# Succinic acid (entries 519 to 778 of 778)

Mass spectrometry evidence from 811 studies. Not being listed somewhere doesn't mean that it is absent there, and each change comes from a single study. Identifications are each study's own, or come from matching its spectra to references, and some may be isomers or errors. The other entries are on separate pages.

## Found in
- supragingival dental plaque (microbial community with Homo sapiens) | 1 study
- stinky tofu brine (microbial community with Glycine max) | 1 study
- lake water (microbial community) | 1 study
- hindgut (microbial community with Bombus terrestris) | 1 study
- seawater (microbial community) | 1 study
- rhizosphere soil (microbial community with Glycine max) | 1 study
- sediment porewater (microbial community) | 1 study

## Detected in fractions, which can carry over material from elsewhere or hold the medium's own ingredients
- cultured cells, culture medium (Enterococcus faecalis) | 2 studies
- cultured cells, culture medium (Enterococcus faecium) | 2 studies
- cultured cells, culture medium (Escherichia coli) | 2 studies
- cultured cells, culture medium (Akkermansia muciniphila) | 1 study
- seedling, exudate (Arabidopsis thaliana) | 1 study
- leaf surface, surface wash (Arabidopsis thaliana) | 1 study
- cultured cells, culture medium (Bacillus sp. HC-1) | 1 study
- cultured cells, extracellular vesicles (Bacillus subtilis) | 1 study
- cultured cells, culture medium (Bifidobacterium longum) | 1 study
- culture medium (Bos taurus with Candida albicans) | 1 study
- culture medium (Bos taurus with Staphylococcus aureus) | 1 study
- culture medium (Bos taurus with Candida albicans with Staphylococcus aureus) | 1 study
- root exudates (Brassica rapa) | 1 study
- duodenum, mucus (Camelus bactrianus) | 1 study
- jejunum, mucus (Camelus bactrianus) | 1 study
- ileum, mucus (Camelus bactrianus) | 1 study
- flower, culture medium (Dendrobium officinale) | 1 study
- cultured cells, cell extract (Escherichia coli) | 1 study
- culture medium (Escherichia coli) | 1 study
- cell lysate, cell extract (Escherichia coli) | 1 study
- root, root exudates (Glycine max) | 1 study
- cultured cells, culture medium (Gordonia sp. HAEJ-1) | 1 study
- seawater, dissolved metabolites (Gorgonia ventalina) | 1 study
- fruit, extracellular vesicles (Hippophae rhamnoides) | 1 study
- blood plasma, extracellular vesicles (Homo sapiens) | 1 study
- fibroblasts, culture medium (Homo sapiens) | 1 study
- PANC-1 cells, culture medium (Homo sapiens) | 1 study
- urine, extracellular vesicles (Homo sapiens) | 1 study
- Ect1/E6E7 cells, culture medium (Homo sapiens with Lactobacillus crispatus) | 1 study
- End1/E6E7 cells, culture medium (Homo sapiens with Lactobacillus crispatus) | 1 study
- VK2/E6E7 cells, culture medium (Homo sapiens with Lactobacillus crispatus) | 1 study
- glioblastoma stem cells, culture medium (Homo sapiens) | 1 study
- glioblastoma stem cells, culture medium (Homo sapiens with Rattus norvegicus) | 1 study
- adipocytes, culture medium (Homo sapiens) | 1 study
- gastric cancer organoids, culture medium (Homo sapiens) | 1 study
- Caco-2 cells, culture medium (Homo sapiens) | 1 study
- red blood cells, erythrocytes (Homo sapiens) | 1 study
- SNU-368 cells, cytosol (Homo sapiens) | 1 study
- leaf, apoplast (Hordeum vulgare) | 1 study
- leaf, apoplast (Hordeum vulgare with Xanthomonas translucens) | 1 study
- cultured cells, culture medium (Lacticaseibacillus rhamnosus) | 1 study
- cultured cells, culture medium (Lactiplantibacillus plantarum) | 1 study
- cultured cells, culture medium (Lactobacillus crispatus) | 1 study
- leaf surface, surface exudates (Lactuca sativa with Escherichia coli) | 1 study
- cultured cells, culture medium (Leucobacter sp. HA-1 with Bacillus sp. HC-1) | 1 study
- cultured cells, culture medium (Leucobacter sp. HA-1 with Gordonia sp. HAEJ-1) | 1 study
- cultured cells, culture medium (Limosilactobacillus fermentum) | 1 study
- cultured cells, culture medium (Morganella morganii) | 1 study
- proximal colon, mucus (Mus musculus) | 1 study
- mid colon, mucus (Mus musculus) | 1 study
- distal colon, mucus (Mus musculus) | 1 study
- bone marrow-derived macrophages, culture medium (Mus musculus) | 1 study
- MSIE cells, culture medium (Mus musculus) | 1 study
- mammary epithelial organoids, culture medium (Mus musculus) | 1 study
- mammary gland, culture medium (Mus musculus) | 1 study
- adipocytes differentiated from stromal vascular cells, culture medium (Mus musculus) | 1 study
- seawater, dissolved metabolites (Plexaura homomalla) | 1 study
- seawater, dissolved metabolites (Porites astreoides) | 1 study
- cultured cells, culture medium (Proteus mirabilis) | 1 study
- cultured cells, culture medium (Providencia stuartii) | 1 study
- cultured cells, culture medium (Pseudarthrobacter oxydans) | 1 study
- seawater, dissolved metabolites (Pseudodiploria strigosa) | 1 study
- cultured cells, culture medium (Pseudomonas protegens) | 1 study
- seawater, dissolved metabolites (Ramicrusta textilis) | 1 study
- brain organoids, culture medium (Rattus norvegicus) | 1 study
- cultured cells, culture medium (Rhizopus microsporus) | 1 study
- cultured cells, culture medium (Saccharomyces cerevisiae) | 1 study
- seawater, dissolved metabolites (Siderastrea siderea) | 1 study
- cultured cells, culture medium (Sphingomonas montis) | 1 study
- cultured cells, culture medium (Staphylococcus aureus) | 1 study
- cultured cells, culture medium (Staphylococcus epidermidis) | 1 study
- cultured cells, culture medium (Staphylococcus saprophyticus) | 1 study
- cultured cells, culture medium (Streptomyces sp. HU2014) | 1 study
- cultured cells, culture medium (Synechococcus elongatus) | 1 study
- seawater, dissolved metabolites (microbial community) | 1 study
- industrial wastewater, cell-free filtrate (microbial community) | 1 study
- biological soil crust, soil water (microbial community) | 1 study

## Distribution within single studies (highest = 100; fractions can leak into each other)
- Camelus bactrianus: duodenum mucus 100, jejunum mucus 48, ileum mucus 40
- Vitex negundo: leaf 100, flower 85, stem 17

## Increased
- Fusarium graminearum co-culture 24 h vs 0 h — anthers of Triticum aestivum plants at flowering — 2.7-fold (n=3)
- acute GvHD onset vs no GvHD, both after allogeneic stem cell transplant — EDTA blood plasma of adults — 3.3-fold (n=12)
- transplant recipients at acute GvHD onset vs healthy sibling donors — EDTA blood plasma of adults — 3.6-fold (n=12)
- after maximal exercise vs at rest, untrained men — venous blood serum of healthy adult men — 3.3-fold (n=7)
- after maximal exercise vs at rest, endurance athletes — venous blood serum of healthy adult men — 3.9-fold (n=11)
- after maximal exercise vs at rest, natural bodybuilders — venous blood serum of healthy adult men — 3.5-fold (n=9)
- after maximal exercise vs at rest, sprinters — venous blood serum of healthy adult men — 4.5-fold (n=8)
- COVID-19 vs healthy, in men — blood serum from adult men — 1.7-fold (n=10)
- metronidazole vs none, both with DHA — colonic contents of mice — 2.4-fold (n=6)
- vancomycin vs none, both with DHA — colonic contents of mice — 2.1-fold (n=6)
- Leucobacter sp. HA-1 grown vs uninoculated, in medium with Bacillus sp. HC-1 lysate — culture supernatant of 1/10 LB medium supplemented with Bacillus sp. HC-1 cell-lysate supernatant — 2.8-fold (n=3)
- pvdA deletion vs wild type, both grown with 2.0 mg/L cadmium — cells of Pseudomonas umsongensis strain CR14 — 1.7-fold (n=6)
- saline-alkali stress (pH 8.5, 0.5% NaCl) vs normal medium — colonies of Bacillus siamensis BT-9-1 grown on YM agar — 2.3-fold (n=3)
- 80 µmol/L gadolinium (8 days) vs normal medium — Euglena gracilis cultured cells — 4.7-fold (n=3)
- high light vs normal light, wild type — Chlamydomonas reinhardtii cells — 1.6-fold (n=4)
- vip1-1 mutant vs wild type, normal light — Chlamydomonas reinhardtii cells — 1.9-fold (n=4)
- engineered fumarate producer (with glycine) vs wild type — culture supernatant of Saccharomyces cerevisiae CEN.PK strains grown in glucose minimal medium — quantified only in parental fumarate producer (n=3)
- engineered malate producer (with glycine) vs wild type — culture supernatant of Saccharomyces cerevisiae CEN.PK strains grown in glucose minimal medium — quantified only in parental malate producer (n=3)
- engineered succinate producer (with glycine) vs wild type — culture supernatant of Saccharomyces cerevisiae CEN.PK strains grown in glucose minimal medium — quantified only in parental succinate producer (n=3)
- pooled human serum vs RPMI 1640 medium — cells of Streptococcus pyogenes strain PS006 (M28) — 2.2-fold (n=6)
- zinc stress vs untreated — Streptococcus pneumoniae D39 cells grown in chemically defined medium — 1.6-fold (n=6)
- acetate vs glucose as carbon source — Escherichia coli K-12 cells grown in shake flasks — 1.8-fold (n=3)
- fumarate vs glucose as carbon source — Escherichia coli K-12 cells grown in shake flasks — 33-fold (n=3)
- succinate vs glucose as carbon source — Escherichia coli K-12 cells grown in shake flasks — 900-fold (n=3)
- tylosin-selected macrolide-resistant strain vs sensitive parent strain — Streptococcus suis ATCC 700794 cells grown in Todd-Hewitt broth to exponential phase — 4.1-fold (n=6)
- micrococcin P1 plasmid pD4-19 vs plasmid-free — Staphylococcus aureus RN4220 cells grown 5 h in basic medium — 2.1-fold (n=3)
- 15 min nitrogen starvation vs before starvation — wild-type Schizosaccharomyces pombe 972 h- cells grown in EMM2 medium — 6.1-fold (n=3)
- 30 min nitrogen starvation vs before starvation — wild-type Schizosaccharomyces pombe 972 h- cells grown in EMM2 medium — 11-fold (n=3)
- 60 min nitrogen starvation vs before starvation — wild-type Schizosaccharomyces pombe 972 h- cells grown in EMM2 medium — 14-fold (n=3)
- cobalamin limitation vs cobalamin replete, both under low light — cultures of the diatom Thalassiosira pseudonana CCMP1335 — 2.4-fold (n=3)
- growth rate 0.2/h vs 0.1/h, both sulphate-limited — Saccharomyces cerevisiae FY1679 cells from chemostat cultures — 2.2-fold (n=3)
- 3 h UV-B vs control light, at 4 h — Mesotaenium endlicherianum SAG 12.97 cells grown on solid medium — 2.2-fold (n=3)
- 3 h UV-B vs control light, at 5 h — Mesotaenium endlicherianum SAG 12.97 cells grown on solid medium — 3.4-fold (n=3)
- 3 h UV-B vs control light, at 6 h — Mesotaenium endlicherianum SAG 12.97 cells grown on solid medium — 4.2-fold (n=3)
- E. coli-conditioned vs fresh DMEM/F12 medium — DMEM/F12 culture medium — 2.9-fold (n=5)
- live L. crispatus (24 h) vs untreated — culture supernatant of human Ect1/E6E7 ectocervical epithelial cells — 8.2-fold (n=3)
- live L. crispatus (24 h) vs untreated — culture supernatant of human End1/E6E7 endocervical epithelial cells — 6.6-fold (n=3)
- infants vs their mothers, 3 months postpartum — stool of human infants vs stool of postpartum mothers — 3.7-fold (n=41)
- cefoperazone in drinking water vs clean water — feces of mice — 6.1-fold (n=5)
- DSS-induced colitis vs control — feces of C57BL/6J mice — 1.9-fold (n=5)
- antibiotic cocktail (3 days) vs untreated — faeces of 8-week-old male C57BL/6 mice — 17-fold (n=38)
- alimentary small cell lymphoma vs healthy — feces of pet cats — 5.9-fold (n=11)
- sodium butyrate vs saline for 2 weeks, both after hypoxic-ischemic brain damage — colonic and rectal feces of neonatal Wistar rats — 4-fold (n=6)
- infants vs their mothers — human feces — 2-fold (n=65)
- inflammatory bowel disease vs healthy controls — human feces — 3.1-fold (n=43)
- subarachnoid hemorrhage vs sham (24 h) — colon feces of adult male C57BL/6J mice — 4-fold (n=7)
- 96 h vs 0 h of Lactococcus lactis milk fermentation — cow milk fermented by Lactococcus lactis kefir isolates — 2-fold (n=11)
- fermentation day 15 vs day 0 — Huang Suan fermented vegetable made from young rapeseed pods and Allium chrysanthum — 1.5-fold (n=3)
- 280 vs 0 kg N/ha applied nitrogen, ADAS Rosemaund 2015 — groats of field-grown oat (Avena sativa) cultivars Balado, Gerald, Mascani and Tardis — 1.8-fold (n=11)
- colonized with full BeeCom vs microbiota-deprived — hindguts of gnotobiotic Apis mellifera carnica worker bees — 3.4-fold (n=10)
- 200 µM KIC vs DMEM control, 2 h — mouse immortalized bone marrow-derived macrophages (iBMDM) — 1.8-fold (n=4)
- cowpox virus infection (MOI 0.5, 24 h) vs uninfected — immortalized mouse J2 macrophages — 2.2-fold (n=6)
- ccRCC tumour vs adjacent normal kidney — surgically resected human kidney tissue from clear cell renal cell carcinoma patients — 2.7-fold (n=11)
- noon (12:00) vs night (2:00) sampling — phytoplankton from Lake Taihu surface water collected with a 20 µm net — 5.6-fold (n=4)
- 40 vs 20 days after topping, field site LF — leaves of field-grown Nicotiana tabacum cv. K326 plants — 1.7-fold (n=3)
- P. infestans 96 hpi vs before inoculation, susceptible cultivar Favorita — leaves of potato (Solanum tuberosum) plantlets — 1.6-fold (n=6)
- P. syringae DC3000 vs mock (72 h), med16 mutant — leaves of 5-week-old Arabidopsis thaliana plants (Col-0 background) — 1.7-fold (n=4)
- P. syringae DC3000 vs mock (24 h), cdk8 mutant — leaves of 5-week-old Arabidopsis thaliana plants (Col-0 background) — 1.6-fold (n=4)
- P. syringae DC3000 vs mock (72 h), cdk8 mutant — leaves of 5-week-old Arabidopsis thaliana plants (Col-0 background) — 1.7-fold (n=4)
- tumor (oncogenes induced) vs normal (never induced) — 3D organoids grown from primary mammary epithelial cells of TetO-cMYC/TetO-Neu/MMTV-rtTA mice — 3.8-fold (n=13)
- residual (oncogenes induced then withdrawn) vs normal (never induced) — 3D organoids grown from primary mammary epithelial cells of TetO-cMYC/TetO-Neu/MMTV-rtTA mice — 4.6-fold (n=14)
- tumor (oncogenes induced) vs normal (never induced) — spent culture medium of 3D organoids grown from primary mammary epithelial cells of TetO-cMYC/TetO-Neu/MMTV-rtTA mice — 3.3-fold (n=4)
- yogurt (fermented) vs non-fermented milk — lyophilized dairy products made from cow's milk — 5.1-fold (n=5)
- 2 mM butyrate (2 days) vs untreated — immortalized mouse small intestinal epithelial (MSIE) cells — 1.8-fold (n=4)
- winter vs summer — needles of mature Cryptomeria fortunei trees — 3-fold (n=3)
- pollinated vs unpollinated, 4 days after anthesis, wild type — ovaries of Solanum lycopersicum cv. Micro-Tom plants — 1.6-fold (n=6)
- saline-alkali pasture vs non-saline pasture — natural mixed forage grasses from Qinghai alpine pasture — 2.2-fold (n=6)
- KMT9α siRNA knockdown vs control siRNA (72 h) — human PC-3M prostate cancer cells — 4.9-fold (n=6)
- hydrogen-rich water vs water, both with 200 mM NaCl (1 day) — roots of Cucurbita pepo cv. Xinhu 105 seedlings — 1.9-fold (n=3)
- cultivar Hopi Red Dye vs Golden Giant — mature grains of Amaranthus cruentus — 2-fold (n=3)
- sonication 30 min at 20 °C vs no sonication — tempe made from Glycine max soybeans fermented with a Rhizopus starter — 1.9-fold (n=3)
- live L. crispatus (24 h) vs untreated — culture supernatant of human VK2/E6E7 vaginal epithelial cells — 10-fold (n=3)
- 1 µM coronatine from day 28 vs untreated, harvested on day 32 — whole plants of Lemna paucicostata (Lemna aequinoctialis) grown in liquid half-strength MS medium — 1.8-fold (n=4)

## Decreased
- A. muciniphila and L. johnsonii extracellular vesicles vs none, both with ochratoxin A — blood serum of male C57BL/6 mice — 7.2-fold (n=6)
- Nlrp3 knockout vs wild type, both after LPS then ATP — culture supernatant of mouse bone marrow-derived macrophages — 1.6-fold (n=8)
- expansion stage (115 days) vs initiation stage (70 days) — bulbils of field-grown Tiegun yam (Dioscorea polystachya) — 2.5-fold (n=6)
- maturation stage (about 175-180 days) vs expansion stage (115 days) — bulbils of field-grown Tiegun yam (Dioscorea polystachya) — 6.4-fold (n=6)
- light (14 h light/10 h dark, 40 days) vs continuous darkness — seedling-derived callus of Rhododendron bailiense — 1.6-fold (n=6)
- DSS-induced colitis vs healthy control — cecal contents of C57 mice — 1.6-fold (n=8)
- 14-day nutrient starvation vs 24 h growth, vip1-1 mutant — Chlamydomonas reinhardtii cells — 1.5-fold (n=5)
- vip1-1 mutant vs wild type, both after 14-day nutrient starvation — Chlamydomonas reinhardtii cells — 1.5-fold (n=5)
- ASN2 deletion vs wild type, both 3 h in DMEM — Candida glabrata cells incubated in DMEM — 8-fold (n=6)
- 15 ppt vs 1 ppt salinity, both with 100 µg/L norfloxacin — cells of the halotolerant microalga Chlorella sp. AMC-2 grown in synthetic aquaculture wastewater with 100 µg/L norfloxacin — 1.8-fold (n=3)
- Sphingomonas paucimobilis-conditioned vs uninoculated LB medium — LB broth culture supernatant for Sphingomonas paucimobilis — 10-fold (n=3)
- atg1Δ vs ATG1-complemented, 72 h after inoculation — Candida albicans cells grown in YPD batch culture — 2.2-fold (n=3)
- 48 h vs 24 h after inoculation (after glucose depletion), ATG1-complemented strain — Candida albicans cells grown in YPD batch culture — 6.1-fold (n=3)
- 72 h vs 24 h after inoculation (after glucose depletion), ATG1-complemented strain — Candida albicans cells grown in YPD batch culture — 6.5-fold (n=3)
- evolved (no glycine) vs parental fumarate producer (with glycine) — culture supernatant of Saccharomyces cerevisiae CEN.PK strains grown in glucose minimal medium — 2.3-fold (n=3)
- pooled human serum vs RPMI medium (2 h) — cells of the clinical Escherichia coli isolate B36 — 2.6-fold (n=6)
- pooled human serum vs RPMI medium (2 h) — cells of the clinical Escherichia coli isolate MS14384 — 3-fold (n=6)
- pooled human serum vs RPMI medium (2 h) — cells of the clinical Escherichia coli isolate MS14386 — 2.3-fold (n=6)
- pooled human serum vs RPMI medium (2 h) — cells of the clinical Escherichia coli isolate MS14387 — 1.9-fold (n=6)
- stationary phase (1 d) vs exponential phase, on glucose — Escherichia coli K-12 cells grown in shake flasks — 1.6-fold (n=3)
- adapted citZ mutant vs initial transformant, both carrying pD4-19 — Staphylococcus aureus RN4220 cells grown 5 h in basic medium — 1.8-fold (n=3)
- UV-B for 1 h vs control light at 1 h — Mesotaenium endlicherianum SAG 12.97 cells grown on solid medium — 2.4-fold (n=3)
- elevated temperature vs ambient, superior spikelets at 30 days after flowering — dehulled developing grains from superior spikelets of field-grown rice — 1.6-fold (n=6)
- 30% alcohol (8 weeks) vs no alcohol — duodenal contents of male C57BL/6 mice — 3.2-fold (n=6)
- 70 vs 30 days after pollination — embryos of developing Juglans mandshurica fruit — 45-fold (n=3)
- 90 vs 30 days after pollination — embryos of developing Juglans mandshurica fruit — 92-fold (n=3)
- oral live C. muridarum vs SPG control, day 7 — feces of female C57BL/6J mice — 2.6-fold (n=6)
- live vs heat-inactivated oral C. muridarum, day 7 — feces of female C57BL/6J mice — 2.6-fold (n=6)
- Fu brick tea polysaccharides vs untreated, both with DSS-induced colitis — feces of C57BL/6J mice — 3.4-fold (n=5)
- cefaclor exposure vs no antibiotic — feces of male C57BL/6J mice — 1.8-fold (n=10)
- hypoxic-ischemic brain damage vs sham surgery, both given saline — colonic and rectal feces of neonatal Wistar rats — 7.1-fold (n=6)
- antibiotic treatment vs untreated — feces of female C57BL/6J mice — 16-fold (n=8)
- hd4 mutant vs wild type — dehusked grain of Hassawi red rice (Oryza sativa) — 1.6-fold (n=3)
- glucose-free vs 5 mM glucose for 48 h after 24 h metformin — human HepG2 hepatocellular carcinoma cells — 1.9-fold (n=5)
- BeeCom lacking Lactobacillus vs full BeeCom — hindguts of gnotobiotic Apis mellifera carnica worker bees — 2.9-fold (n=8)
- podophyllotoxin (20 mg/kg/day) vs control — kidney of Sprague-Dawley rats — 1.5-fold (n=7)
- unilateral ureteral obstruction (14 days) vs sham, Insig1 flox/flox controls — left kidneys of male C57BL/6J mice — 1.6-fold (n=5)
- unilateral ureteral obstruction (14 days) vs sham, proximal tubule Insig1 knockout — left kidneys of male C57BL/6J mice — 2.9-fold (n=5)
- 10 mM NaCl vs no salt — rosette leaves of soil-grown Arabidopsis thaliana Col-0 plants — 4.4-fold (n=6)
- stepwise salt acclimation to 25 mM NaCl vs no salt — rosette leaves of soil-grown Arabidopsis thaliana Col-0 plants — 2.9-fold (n=6)
- stepwise salt acclimation to 50 mM NaCl vs no salt — rosette leaves of soil-grown Arabidopsis thaliana Col-0 plants — 7.2-fold (n=6)
- stepwise salt acclimation to 75 mM NaCl vs no salt — rosette leaves of soil-grown Arabidopsis thaliana Col-0 plants — 4.4-fold (n=6)
- stepwise NaCl to 25 mM vs no added salt — rosette leaves of soil-grown Arabidopsis thaliana Col-0 plants — 2.3-fold (n=5)
- stepwise NaCl to 50 mM vs no added salt — rosette leaves of soil-grown Arabidopsis thaliana Col-0 plants — 3.6-fold (n=5)
- stepwise NaCl to 75 mM vs no added salt — rosette leaves of soil-grown Arabidopsis thaliana Col-0 plants — 4.4-fold (n=5)
- 10 mM NaCl vs no added salt — rosette leaves of soil-grown Arabidopsis thaliana Col-0 plants — 2.1-fold (n=6)
- stepwise acclimation to 25 mM NaCl vs no added salt — rosette leaves of soil-grown Arabidopsis thaliana Col-0 plants — 3.2-fold (n=6)
- stepwise acclimation to 50 mM NaCl vs no added salt — rosette leaves of soil-grown Arabidopsis thaliana Col-0 plants — 4.9-fold (n=6)
- stepwise acclimation to 75 mM NaCl vs no added salt — rosette leaves of soil-grown Arabidopsis thaliana Col-0 plants — 7.9-fold (n=6)
- med16 mutant vs wild type, both 72 h after P. syringae infection — leaves of 5-week-old Arabidopsis thaliana plants (Col-0 background) — 1.6-fold (n=4)
- med25 mutant vs wild type, both 72 h after P. syringae infection — leaves of 5-week-old Arabidopsis thaliana plants (Col-0 background) — 1.6-fold (n=4)
- drought (15–20% soil water content) vs well-watered, same accessions — leaves of young glasshouse-grown Camelina sativa plants from a diversity panel of accessions — 1.6-fold (n=34)
- freezing at -4 °C vs 8 °C, Fujian cultivar — leaves of Kandelia obovata seedlings — 3.1-fold (n=6)
- freezing at -4 °C vs 8 °C, Zhejiang cultivar — leaves of Kandelia obovata seedlings — 3.3-fold (n=6)
- intermittent fasting vs control — liver tissue of mice with MAFLD-associated hepatocellular carcinoma — 5.7-fold (n=5)
- niacin-free diet vs normal diet, both with GNE-617 — subcutaneous xenograft tumors of human Lu-139 small cell lung cancer cells in NOG mice — 3.5-fold (n=4)
- GNE-617 vs untreated, both on niacin-free diet — subcutaneous xenograft tumors of human Lu-139 small cell lung cancer cells in NOG mice — 4.4-fold (n=4)
- early-stage lung adenocarcinoma tumour vs paired normal adjacent tissue — resected lung tissue from patients with early-stage lung adenocarcinoma — 2-fold (n=65)
- residual vs tumor — spent culture medium of 3D organoids grown from primary mammary epithelial cells of TetO-cMYC/TetO-Neu/MMTV-rtTA mice — 2.3-fold (n=4)
- 2E,4E-decadienoic acid (35 µg/mL, 24 h) vs untreated — mycelia of Phytophthora nicotianae strain JM01 grown in oat liquid medium — 1.7-fold (n=6)
- procera mutant vs wild type, at anthesis — ovaries of Solanum lycopersicum cv. Micro-Tom plants — 1.5-fold (n=6)
- IACS-010759 vs untreated, IACS-responsive PDX — xenografts in Swiss nude mice of an IACS-010759-responsive patient-derived ER+ breast cancer bone metastasis model — 2.6-fold (n=5)
- salt stress vs untreated — roots of soybean (Glycine max) plants — 2.6-fold (n=4)
- flowering vs vegetative stage (root) — roots of Peucedanum praeruptorum plants — 2.5-fold (n=3)
- glutinous cultivar GJH1 vs non-glutinous cultivar BTx623 — developing grains of Sorghum bicolor 32 days after flowering — 1.6-fold (n=3)
- 14 vs 7 days after flowering, cv. 9311 — developing grains of Oryza sativa indica cv. 9311 — 3.3-fold (n=4)
- 14 vs 7 days after flowering, cv. Nipponbare — developing grains of Oryza sativa japonica cv. Nipponbare — 2-fold (n=3)
- 42 vs 28 days after flowering, cv. Nipponbare — developing grains of Oryza sativa japonica cv. Nipponbare — 1.7-fold (n=4)
- 14 vs 7 days after flowering, cv. Qingfengai — developing grains of Oryza sativa indica cv. Qingfengai — 3.7-fold (n=4)
- high-protein low-oil substitution line vs Suinong14 — seeds of Glycine max at late maturity (100 days) — 1.6-fold (n=6)
- gradual NaCl up to 150 mM vs no added salt — shoots of Lotus burttii B303 plants — 3.5-fold (n=6)
- gradual NaCl up to 150 mM vs no added salt — shoots of Lotus corniculatus var. San Gabriel plants — 2-fold (n=6)
- gradual NaCl up to 150 mM vs no added salt — shoots of Lotus filicaulis plants — 3.3-fold (n=6)
- gradual NaCl up to 150 mM vs no added salt — shoots of Lotus japonicus Gifu B129 plants — 2.3-fold (n=6); this study has 3 more such comparisons
- stepwise NaCl to 50 mM vs no salt — shoots of 28-day-old soil-grown Lotus japonicus Gifu plants — 1.7-fold (n=7)
- stepwise NaCl to 100 mM vs no salt — shoots of 28-day-old soil-grown Lotus japonicus Gifu plants — 2.3-fold (n=7)
- stepwise NaCl to 150 mM vs no salt — shoots of 28-day-old soil-grown Lotus japonicus Gifu plants — 1.8-fold (n=7)
- 25 mM NaCl from germination vs no salt — shoots of 28-day-old soil-grown Lotus japonicus Gifu plants — 1.6-fold (n=6); this study has 2 more such comparisons
- gradual acclimation to 50 mM NaCl vs no salt — shoots of 28-day-old soil-grown Lotus japonicus Gifu plants — 2.4-fold (n=7)
- gradual acclimation to 100 mM NaCl vs no salt — shoots of 28-day-old soil-grown Lotus japonicus Gifu plants — 2.3-fold (n=7)
- gradual acclimation to 150 mM NaCl vs no salt — shoots of 28-day-old soil-grown Lotus japonicus Gifu plants — 2.2-fold (n=7)
- 25 mM NaCl from germination vs no salt — shoots of 28-day-old soil-grown Lotus japonicus Gifu plants — 1.8-fold (n=6); this study has 2 more such comparisons
- 50 mM NaCl from day 8 vs no salt — shoots of soil-grown Lotus japonicus Gifu plants at 28 days — 2.1-fold (n=6)
- NaCl stepwise to 100 mM vs no salt — shoots of soil-grown Lotus japonicus Gifu plants at 28 days — 2.3-fold (n=6)
- NaCl stepwise to 150 mM vs no salt — shoots of soil-grown Lotus japonicus Gifu plants at 28 days — 2-fold (n=6)
- 25 mM NaCl from germination vs no salt — shoots of soil-grown Lotus japonicus Gifu plants at 28 days — 1.6-fold (n=5); this study has 2 more such comparisons
- acute wound edge day 1 vs unwounded skin — skin biopsies from the lower leg of older human adults — 1.8-fold (n=13)
- fruiting vs vegetative stage (stem) — stems of Peucedanum praeruptorum plants — 5.4-fold (n=3)
- 45 days vs 0 days of fermentation — Changsha stinky tofu fermentation brine — 2.3-fold (n=6)
- 60 days vs 0 days of fermentation — Changsha stinky tofu fermentation brine — 2.4-fold (n=6)
- Kelch13/EPS15/PPG1 triple knockdown vs parental TIR1, both 36 h auxin — Toxoplasma gondii RH tachyzoites grown in human foreskin fibroblasts and harvested on ice — 3.2-fold (n=3)
- GNE-617 (collected day 5) vs no inhibitor, both on niacin-free diet — Lu-139 small cell lung carcinoma xenograft tumours grown subcutaneously in NOG mice — 2-fold (n=5)
- GNE-617 (collected day 7) vs no inhibitor, both on niacin-free diet — Lu-139 small cell lung carcinoma xenograft tumours grown subcutaneously in NOG mice — 4.1-fold (n=5)

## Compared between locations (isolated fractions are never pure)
- flower vs stem — Vitex negundo — 4.8-fold higher (n=3)
- ileal vs duodenal Peyer's patches — Camelus bactrianus mucus — 2.2-fold lower (n=6)
- aeration tank vs raw water — 0.2 µm filtrate of industrial saponification wastewater from a wastewater treatment plant — 110-fold higher (n=4)
- liver vs dorsal skin, both after ethanol alone — Mus musculus — 4.8-fold higher (n=3)
- red blood cells vs plasma, after 10 h fasting — Homo sapiens — 1.8-fold lower (n=4)
- red blood cells vs plasma — Homo sapiens — 2.3-fold lower (n=3)
- stem vs leaf — Vitex negundo — 5.9-fold lower (n=3)
- stem vs mature leaf — Kalanchoe fedtschenkoi — 6-fold lower (n=3)